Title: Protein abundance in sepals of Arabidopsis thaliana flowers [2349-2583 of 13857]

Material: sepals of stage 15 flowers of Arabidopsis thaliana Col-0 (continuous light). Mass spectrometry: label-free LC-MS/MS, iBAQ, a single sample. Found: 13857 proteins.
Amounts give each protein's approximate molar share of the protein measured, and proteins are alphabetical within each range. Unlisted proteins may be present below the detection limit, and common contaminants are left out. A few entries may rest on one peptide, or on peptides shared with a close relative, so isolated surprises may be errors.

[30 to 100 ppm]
Gene,Accession,Name
AAP1,Q42400,Amino acid permease 1
AAP19-1,Q8LEZ8,AP-1 complex subunit sigma-1
ABCC1,Q9C8G9,ABC transporter C family member 1
ACA11,Q9M2L4,"Putative calcium-transporting ATPase 11, plasma membrane-type"
ACA3,Q9FYE3,Alpha carbonic anhydrase 3
ACBP4,Q9MA55,Acyl-CoA-binding domain-containing protein 4
ACC1,Q38970,Acetyl-CoA carboxylase 1
ACLB-1,Q9C522,ATP-citrate synthase beta chain protein 1
ACP1,P11829,"Acyl carrier protein 1, chloroplastic"
ACT4,P53494,Actin-4
ADF7,Q67ZM4,Actin-depolymerizing factor 7
ALPHAC-AD,Q8LPK4,AP-2 complex subunit alpha-2
AMC9,Q9FYE1,Metacaspase-9
AOC1,Q9LS03,"Allene oxide cyclase 1, chloroplastic"
ARAC10,O82481,Rac-like GTP-binding protein ARAC10
ASN2,Q9LV77,Asparagine synthetase [glutamine-hydrolyzing] 2
At1g04850,AT1G04850,UBA domain-containing protein
At1g05150,O23052,Uncharacterized TPR repeat-containing protein At1g05150
At1g06550,Q9SHJ8,3-hydroxyisobutyryl-CoA hydrolase-like protein 5
At1g06760,P26568,Histone H1.1
At1g14450,Q9M9R9,NADH dehydrogenase [ubiquinone] 1 beta subcomplex subunit 3-B
At1g14650,Q8RXF1,Probable splicing factor 3A subunit 1
At1g16790,AT1G16790,At1g16790
At1g21065,AT1G21065,Uncharacterized protein At1g21065
At1g21500,AT1G21500,(thale cress) hypothetical protein
At1g21770,AT1G21770,Acyl-CoA N-acyltransferases (NAT) superfamily protein
At1g22430,Q9SK86,Alcohol dehydrogenase-like 1
At1g29040,AT1G29040,50S ribosomal protein L34
At1g43190,Q6ICX4,Polypyrimidine tract-binding protein homolog 3
At1g43560,Q8L7S9,"Thioredoxin Y2, chloroplastic"
At1g44835,AT1G44835,YbaK/aminoacyl-tRNA synthetase-associated domain-containing protein
At1g52680,AT1G52680,F6D8.10
At1g52730,AT1G52730,Serine-threonine kinase receptor-associated protein
At1g55090,Q9C723,Glutamine-dependent NAD(+) synthetase
At1g64680,AT1G64680,At1g64680
At1g64760,Q6NKW9,"Glucan endo-1,3-beta-glucosidase 8"
At1g64950,AT1G64950,Cytochrome P450
At1g68300,AT1G68300,(thale cress) hypothetical protein
At1g69510,AT1G69510,cAMP-regulated phosphoprotein 19-related protein
At1g72640,AT1G72640,At1g72640
At1g75040,P28493,Pathogenesis-related protein 5
At1g80030,AT1G80030,AT1G80030 protein
AT2G18740,AT2G18740,
At2g19680,AT2G19680,Copia-like retroelement pol polyprotein
At2g21385,AT2G21385,Uncharacterized protein
At2g27290,AT2G27290,At2g27290
At2g30170,O64730,Probable protein phosphatase 2C 26
At2g38710,Q9ZVJ2,Uncharacterized protein At2g38710
At2g40600,AT2G40600,Appr-1-p processing enzyme family protein
At2g44310,AT2G44310,(thale cress) hypothetical protein
At2g46100,AT2G46100,(thale cress) hypothetical protein
At3g01850,AT3G01850,Ribulose-phosphate 3-epimerase
At3g03980,Q9SQR4,"NADPH-dependent aldehyde reductase-like protein, chloroplastic"
At3g04830,AT3G04830,ER membrane protein complex subunit 2
At3g05230,Q9MA96,Signal peptidase complex subunit 3A
At3g05600,AT3G05600,soluble epoxide hydrolase
At3g06035,Q84MC0,Uncharacterized GPI-anchored protein At3g06035
At3g07568,AT3G07568,(thale cress) hypothetical protein
AT3G08600,AT3G08600,
AT3G11070,AT3G11070,
At3g18270,AT3G18270,Dipeptide epimerase
At3g20100,AT3G20100,Uncharacterized protein
At3g20170,AT3G20170,ARM repeat superfamily protein
At3g20680,AT3G20680,(thale cress) hypothetical protein
At3g47590,AT3G47590,Alpha/beta-Hydrolases superfamily protein
AT3G52230,AT3G52230,
At3g57050,P53780,"Cystathionine beta-lyase, chloroplastic"
At4g01130,Q9M153,GDSL esterase/lipase At4g01130
At4g01897,AT4G01897,At4g01897
At4g02290,O81416,Endoglucanase 17
At4g11060,Q84J78,"Single-stranded DNA-binding protein, mitochondrial"
At4g12130,Q8L733,"Putative transferase At4g12130, mitochondrial"
At4g12980,Q9SV71,Cytochrome b561 and DOMON domain-containing protein At4g12980
At4g15630,Q8L8Z1,CASP-like protein 1E1
At4g17560,Q8W463,Large ribosomal subunit protein bL19cz
At4g18440,AT4G18440,Adenylosuccinate lyase
At4g18930,O04147,Cyclic phosphodiesterase
At4g23500,AT4G23500,Pectin lyase-like superfamily protein
At4g23730,AT4G23730,glucose-6-phosphate 1-epimerase
At4g24930,Q9SW33,"Thylakoid lumenal 17.9 kDa protein, chloroplastic"
At4g33500,Q93V88,Probable protein phosphatase 2C 62
At4g36945,AT4G36945,PI-PLC X domain-containing protein At5g67130
At4g38420,AT4G38420,AT4G38420 protein
At5g03660,AT5G03660,Uncharacterized protein
At5g05670,AT5G05670,Signal recognition particle receptor subunit beta
At5g08160,AT5G08160,non-specific serine/threonine protein kinase
At5g10460,AT5G10460,At5g10460
At5g16590,Q9FMD7,Probable inactive receptor kinase At5g16590
At5g19240,Q84VZ5,Uncharacterized GPI-anchored protein At5g19240
At5g20050,Q94C25,Probable receptor-like protein kinase At5g20050
At5g27760,AT5G27760,(thale cress) hypothetical protein
At5g36230,AT5G36230,ARM repeat superfamily protein
At5g44720,AT5G44720,(thale cress) hypothetical protein
At5g45950,Q9FJ41,GDSL esterase/lipase At5g45950
At5g48960,AT5G48960,"HAD-superfamily hydrolase, subfamily IG, 5'-nucleotidase"
At5g49555,AT5G49555,Pyridine nucleotide-disulfide oxidoreductase domain-containing protein 2
At5g58030,AT5G58030,Trafficking protein particle complex subunit
At5g58090,Q93Z08,"Glucan endo-1,3-beta-glucosidase 6"
ATG8A,Q8LEM4,Autophagy-related protein 8a
ATS3A,Q681K2,Embryo-specific protein ATS3A
BGAL13,Q9SCU9,Beta-galactosidase 13
BGAL9,Q9SCV3,Beta-galactosidase 9
BRO1,F4HXZ1,Vacuolar-sorting protein BRO1
CBSCBSPB4,AT5G50640,
CFIS2,Q8GXS3,Pre-mRNA cleavage factor Im 25 kDa subunit 2
CK1,Q9M9H6,Probable choline kinase 1
CKA4,O64816,"Casein kinase II subunit alpha-4, chloroplastic"
CLMP1,O48802,Protein CLMP1
CLO,Q9LNC5,110 kDa U5 small nuclear ribonucleoprotein component CLO
CRD1,Q9M591,"Magnesium-protoporphyrin IX monomethyl ester [oxidative] cyclase, chloroplastic"
CSP4,Q38896,Cold shock domain-containing protein 4
CXE7,Q9ZQ91,Probable carboxylesterase 7
CYP22,Q9ZVJ4,Peptidyl-prolyl cis-trans isomerase CYP22
CYP71B2,O65788,Cytochrome P450 71B2
CYP97C1,Q6TBX7,"Carotene epsilon-monooxygenase, chloroplastic"
D2HGDH,O23240,"D-2-hydroxyglutarate dehydrogenase, mitochondrial"
DAD1,Q39080,Dolichyl-diphosphooligosaccharide--protein glycosyltransferase subunit DAD1
DRG1,Q9LQK0,Developmentally-regulated G-protein 1
DSK2A,Q9SII9,Ubiquitin domain-containing protein DSK2a
DWF5,Q9LDU6,7-dehydrocholesterol reductase
ECA2,O23087,"Calcium-transporting ATPase 2, endoplasmic reticulum-type"
ECI2,O23299,"Enoyl-CoA delta isomerase 2, peroxisomal"
EMB2761,F4IFC5,"Threonine--tRNA ligase, chloroplastic/mitochondrial 2"
EMB2768,Q9M876,"Tyrosine--tRNA ligase, chloroplastic/mitochondrial"
EMB86,Q9FFC7,"Alanine--tRNA ligase, chloroplastic/mitochondrial"
ENO3,Q9ZW34,Cytosolic enolase 3
FIP1,Q9SE96,GEM-like protein 1
FLK,Q9SR13,Flowering locus K homology domain
FMOGS-OX5,A8MRX0,Flavin-containing monooxygenase FMO GS-OX5
FMT,F4J5S1,Clustered mitochondria protein
FTSH11,Q9FGM0,"ATP-dependent zinc metalloprotease FTSH 11, chloroplastic/mitochondrial"
FTSZ2-1,O82533,"Cell division protein FtsZ homolog 2-1, chloroplastic"
FUC95A,Q8L7W8,Alpha-L-fucosidase 2
GLC,O80816,Acyltransferase GLAUCE
GLT1,Q9LV03,"Glutamate synthase 1 [NADH], chloroplastic"
GPX5,Q9LYB4,Probable glutathione peroxidase 5
GRF12,Q9C5W6,14-3-3-like protein GF14 iota
GRXC1,Q8L8T2,Glutaredoxin-C1
GRXC5,Q8GWS0,"Glutaredoxin-C5, chloroplastic"
GRXS15,Q8LBK6,"Monothiol glutaredoxin-S15, mitochondrial"
GYRBM,Q94BZ7,"DNA gyrase subunit B, mitochondrial"
HEMB1,Q9SFH9,"Delta-aminolevulinic acid dehydratase 1, chloroplastic"
HIR1,Q9FM19,Hypersensitive-induced response protein 1
HIR4,Q9FHM7,Hypersensitive-induced response protein 4
HIT4,A2RVJ8,Protein HEAT INTOLERANT 4
HMT-2,Q9M1W4,Homocysteine S-methyltransferase 2
HON5,AT1G48620,
HPCA1,Q8GZ99,Leucine-rich repeat receptor protein kinase HPCA1
IF3-4,Q94B52,"Translation initiation factor IF3-4, chloroplastic"
KIN14A,Q9LX99,Kinesin-like protein KIN-14A
LEA14,O03983,Probable desiccation-related protein LEA14
LPA2,F4KDA6,Protein LPA2
LPR1,F4I4K5,Multicopper oxidase LPR1
LRX6,Q9LUI1,Leucine-rich repeat extensin-like protein 6
LTP11,Q2V3C1,Non-specific lipid-transfer protein 11
MAEA,Q9M2V9,Protein MAEA homolog
MAP2B,Q56Y85,Methionine aminopeptidase 2B
MIC10,Q8LAJ9,MICOS complex subunit MIC10
MKK2,Q9S7U9,Mitogen-activated protein kinase kinase 2
MPK4,Q39024,Mitogen-activated protein kinase 4
MTN1,Q9T0I8,5'-methylthioadenosine nucleosidase
NDC1,Q8GXR9,"Alternative NAD(P)H-ubiquinone oxidoreductase C1, chloroplastic/mitochondrial"
ndhA,Q37165,"NAD(P)H-quinone oxidoreductase subunit 1, chloroplastic"
NIFU1,Q93W77,"NifU-like protein 1, chloroplastic"
NIFU4,Q9LIG6,"NifU-like protein 4, mitochondrial"
NRPB11,Q38859,"DNA-directed RNA polymerases II, IV and V subunit 11"
NTR1,Q39243,"Thioredoxin reductase 1, mitochondrial"
OEP64,Q9LVH5,"Outer envelope protein 64, chloroplastic"
OVA5,Q9LJE2,"Lysine--tRNA ligase, chloroplastic/mitochondrial"
P4H9,Q8VZJ7,Probable prolyl 4-hydroxylase 9
PAE2,Q42134,Proteasome subunit alpha type-5-B
PAHX,Q9ZVF6,Phytanoyl-CoA dioxygenase
PAP12,Q38924,Fe(3+)-Zn(2+) purple acid phosphatase 12
PAT,Q9SIE1,Bifunctional aspartate aminotransferase and glutamate/aspartate-prephenate aminotransferase
PDIL1-6,Q66GQ3,Protein disulfide isomerase-like 1-6
PECT1,Q9ZVI9,Ethanolamine-phosphate cytidylyltransferase
PER47,Q9SZB9,Peroxidase 47
PER71,Q43387,Peroxidase 71
PFD2,Q9LJ98,Prefoldin subunit 2
PFP-BETA1,Q8W4M5,Pyrophosphate--fructose 6-phosphate 1-phosphotransferase subunit beta 1
PGD1,Q9SH69,"6-phosphogluconate dehydrogenase, decarboxylating 1, chloroplastic"
PGDH2,O04130,"D-3-phosphoglycerate dehydrogenase 2, chloroplastic"
PH1,Q9ST43,Pleckstrin homology domain-containing protein 1
PLGG1,Q9FVQ4,"Plastidal glycolate/glycerate translocator 1, chloroplastic"
PME17,O22149,Probable pectinesterase/pectinesterase inhibitor 17
PNSB5,Q9FG89,"Photosynthetic NDH subunit of subcomplex B 5, chloroplastic"
PP16-1,Q9M2T2,16 kDa phloem protein 1
PP2A8,Q9FHE9,Protein PHLOEM PROTEIN 2-LIKE A8
PP2AA3,Q38951,Serine/threonine-protein phosphatase 2A 65 kDa regulatory subunit A gamma isoform
PPC3-1.2,Q9SIU8,Probable protein phosphatase 2C 20
PPD2,Q8VY52,"PsbP domain-containing protein 2, chloroplastic"
PSP,O82796,"Phosphoserine phosphatase, chloroplastic"
PSRP5,Q9LER7,Large ribosomal subunit protein cL37
PUX4,Q8RWU7,Plant UBX domain-containing protein 4
PXN,O04200,Peroxisomal nicotinamide adenine dinucleotide carrier
RABA1B,Q39222,Ras-related protein RABA1b
RBP45A,Q9FPJ8,Polyadenylate-binding protein RBP45A
REM1.4,Q9FFA5,Remorin 1.4
RPL7AA,P49692,Large ribosomal subunit protein eL8z
rpoA,P56762,DNA-directed RNA polymerase subunit alpha
RS41,P92966,Serine/arginine-rich splicing factor RS41
SAMC1,Q94AG6,"S-adenosylmethionine carrier 1, chloroplastic/mitochondrial"
SAP130A,AT3G55220,
SBE2.1,O23647,"1,4-alpha-glucan-branching enzyme 2-1, chloroplastic/amyloplastic"
SBT1.6,O49607,Subtilisin-like protease SBT1.6
SCY1,Q38885,"Preprotein translocase subunit SCY1, chloroplastic"
SEC24B,Q9M291,Protein transport protein SEC24 B
SKD1,Q9ZNT0,Protein SUPPRESSOR OF K(+) TRANSPORT GROWTH DEFECT 1
SKP1B,Q9FHW7,SKP1-like protein 1B
SLY1,Q9SL48,SEC1 family transport protein SLY1
SRK2A,P43291,Serine/threonine-protein kinase SRK2A
SSL3,Q8VWF6,Protein STRICTOSIDINE SYNTHASE-LIKE 3
SSL7,Q9SD04,Protein STRICTOSIDINE SYNTHASE-LIKE 7
STR10,Q9SR92,Rhodanese-like domain-containing protein 10
STT3A,Q93ZY3,Dolichyl-diphosphooligosaccharide--protein glycosyltransferase subunit STT3A
SULTR3;1,Q9SV13,Sulfate transporter 3.1
TAR4,Q93Z38,Tryptophan aminotransferase-related protein 4
TBL40,Q67XC4,Protein trichome birefringence-like 40
TIC100,Q8LPR8,Protein TIC 100
TIC214,P56785,Protein TIC 214
TIC22,Q9SZB2,"Protein TIC 22, chloroplastic"
TIM9,Q9XGX9,Mitochondrial import inner membrane translocase subunit TIM9
TPK1,B9DGU7,Thiamine pyrophosphokinase 1
UBC6,P42750,Ubiquitin-conjugating enzyme E2 6
UBP12,Q9FPT1,Ubiquitin C-terminal hydrolase 12
UGE4,Q9C7W7,UDP-glucose 4-epimerase 4
UGT71C4,Q9LML6,Flavonol 3-O-glucosyltransferase UGT71C4
UGT73B1,Q8VZE9,UDP-glycosyltransferase 73B1
UGT85A3,Q9LMF1,UDP-glycosyltransferase 85A3
UROS,O48721,"Uroporphyrinogen-III synthase, chloroplastic"
USP,Q9C5I1,UDP-sugar pyrophosphorylase
UXS1,Q8VZC0,UDP-glucuronic acid decarboxylase 1
VHA-a2,Q9SJT7,V-type proton ATPase subunit a2
VHA-G2,O82629,V-type proton ATPase subunit G2
ycf3,P61843,Photosystem I assembly protein Ycf3